# Metabolites detected in fasting serum from healthy adults by negative-mode LC-MS

Serum was drawn in the morning after an overnight fast from healthy adult volunteers in Beijing, who served as controls in a study of non-functioning pituitary neuroendocrine tumours. Small molecules were extracted with cold methanol–acetonitrile and profiled by untargeted reverse-phase liquid chromatography–mass spectrometry in negative ion mode, which favours acids, sulfates and phospholipids.

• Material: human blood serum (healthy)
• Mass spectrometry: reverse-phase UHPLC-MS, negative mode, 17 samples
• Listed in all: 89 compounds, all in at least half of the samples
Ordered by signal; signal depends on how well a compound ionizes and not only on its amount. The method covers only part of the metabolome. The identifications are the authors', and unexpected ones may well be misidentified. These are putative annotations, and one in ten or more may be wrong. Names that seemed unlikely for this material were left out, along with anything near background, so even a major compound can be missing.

• LPC 18:2
• Uric acid
• Ketoleucine
• Arachidonic acid
• LPC 18:1
• Docosahexaenoic acid
• Palmitic acid
• LPC 20:4
• Citric acid
• LPE 18:2
• Indoxyl sulfate
• LPE 20:4
• Glycochenodeoxycholic acid
• Stearic acid
• 3-Methyl-2-oxobutanoic acid
• LPE 18:0
• Deoxycholic acid
• LPC 22:6
• Hippuric acid
• Adrenic acid
• LPC 14:0
• LPE 18:1
• Glutamine
• Glycodeoxycholic acid
• 3-Hydroxybutyric acid
• 2-Hydroxybutyric acid
• LPC 20:3
• FA 22:5
• Phenylacetylglutamine
• Hypoxanthine
• Homovanillic acid
• Bilirubin
• LPC 15:0
• Xanthine
• 2-Hydroxycaproic acid
• FA 20:2
• PC 16:1_18:2
• LPC 20:5
• LPC 17:0
• PC 16:0_16:1
• 3-Hydroxydecanoic acid
• Uridine
• Glutamic acid
• Threonic acid
• LPE 22:6
• Androsterone glucuronide
• LPC 22:5
• Inositol
• EPA
• 2-Oxoglutaric acid
• Ornithine
• LPI 20:4
• 2-Hydroxy-3-methylbutyric acid
• Arginine
• Dodecanedioic acid
• LPE 16:0
• Citrulline
• Mannose
• Pantothenic acid
• Malic acid
• Tryptophan
• Ethylmalonic acid
• 9,10-DiHOME
• cis-Aconitic acid
• Pseudouridine
• LPC 22:4
• Arachidic acid
• Glyceric acid
• LPC 16:1
• Pentadecanoic acid
• Leu-Ala
• Phenylpyruvic acid
• Cholic acid
• gamma-Glu-Met
• Theophylline
• N-Acetylmethionine
• MG 18:2
• 7-Methylxanthine
• Caprylic acid
• Hexanoylglycine
• MG 18:1
• 1,3-Dimethyluric acid
• Glycolithocholic acid
• N-Acetyltryptophan
• Lithocholic acid
• Glycoursodeoxycholic acid
• Capric acid
• Gly-Pro
• Capryloylglycine

Lysophosphatidylcholines and lysophosphatidylethanolamines, free fatty acids such as arachidonic, docosahexaenoic and palmitic acid, and uric acid head the list. Conjugated and free bile acids appear, along with gut microbial co-metabolites like indoxyl sulfate, hippuric acid and phenylacetylglutamine. Caffeine breakdown products such as theophylline, 7-methylxanthine and 1,3-dimethyluric acid reflect diet rather than endogenous metabolism.